**Erythrose 4-phosphate**

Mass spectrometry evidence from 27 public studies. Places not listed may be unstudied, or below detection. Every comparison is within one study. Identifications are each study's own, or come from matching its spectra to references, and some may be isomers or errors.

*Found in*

- cultured cells (Chlamydomonas reinhardtii); 2 studies
- cultured cells (Escherichia coli); 2 studies
- liver (Mus musculus); 2 studies
- cultured cells (Bacillus siamensis); 1 study
- cultured cells (Chaetoceros affinis); 1 study
- cultured cells (Chromochloris zofingiensis); 1 study
- trophozoites (Giardia duodenalis); 1 study
- trophozoites (Giardia duodenalis with Giardia lamblia virus); 1 study
- leaf (Ginkgo biloba); 1 study
- HCCLM3 cells (Homo sapiens); 1 study
- ciPTEC cells (Homo sapiens); 1 study
- THP-1 cells (Homo sapiens); 1 study
- SCC13 cells (Homo sapiens); 1 study
- ciPTEC-14.4 cells (Homo sapiens); 1 study
- ascending aorta (Homo sapiens); 1 study
- HepG2 cells (Homo sapiens); 1 study
- cultured cells (Klebsiella pneumoniae); 1 study
- liver tumor (Mus musculus); 1 study
- J2 macrophages (Mus musculus); 1 study
- J2 macrophages (Mus musculus with Cowpox virus); 1 study
- bone marrow-derived macrophages (Mus musculus); 1 study
- cultured cells (Prymnesium polylepis); 1 study
- cultured cells (Saccharomyces cerevisiae); 1 study
- leaf (Solanum habrochaites); 1 study
- glandular trichome (Solanum habrochaites); 1 study
- leaf (Solanum lycopersicum); 1 study
- glandular trichome (Solanum lycopersicum); 1 study
- cultured cells (Streptomyces clavuligerus); 1 study
- enrichment culture (microbial community); 1 study

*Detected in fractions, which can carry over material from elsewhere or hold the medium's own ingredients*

- cultured cells, culture medium (Lacticaseibacillus rhamnosus); 1 study

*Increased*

- vip1-1 mutant vs wild type, both after 24 h growth — Chlamydomonas reinhardtii cells — 1.5-fold (n=5)
- high light vs normal light, wild type — Chlamydomonas reinhardtii cells — 2.5-fold (n=4)
- vip1-1 mutant vs wild type, normal light — Chlamydomonas reinhardtii cells — 4.5-fold (n=4)
- vip1-1 mutant vs wild type, both under high light — Chlamydomonas reinhardtii cells — 1.7-fold (n=4)
- nitrogen stress vs nutrient replete — cultured cells of the haptophyte Prymnesium (Chrysochromulina) polylepis CCMP1757 — 4.3-fold (n=3)
- strain KPC2 vs strain AJ218, both in RPMI 1640 medium — cells of Klebsiella pneumoniae clinical isolate KPC2 vs cells of Klebsiella pneumoniae clinical isolate AJ218 — 2.8-fold (n=6)
- Giardiavirus-infected vs GLV-free WB trophozoites — Giardia duodenalis trophozoites — 2.8-fold (n=3)

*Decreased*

- antimycin A plus 2-deoxy-D-glucose (24 h, normoxia) vs serum-free vehicle — human ciPTEC-14.4 conditionally immortalized proximal tubule epithelial cells — 4.5-fold (n=3)
- 14-day nutrient starvation vs 24 h growth, wild type — Chlamydomonas reinhardtii cells — 2.1-fold (n=5)
- 14-day nutrient starvation vs 24 h growth, vip1-1 mutant — Chlamydomonas reinhardtii cells — 2.4-fold (n=5)
- pooled human serum (2 h) vs RPMI 1640 medium, strain KPC2 — cells of Klebsiella pneumoniae clinical isolate KPC2 — 2.5-fold (n=6)
- RIOK1 knockout vs control — human HCCLM3 hepatocellular carcinoma cells — 3.6-fold (n=5)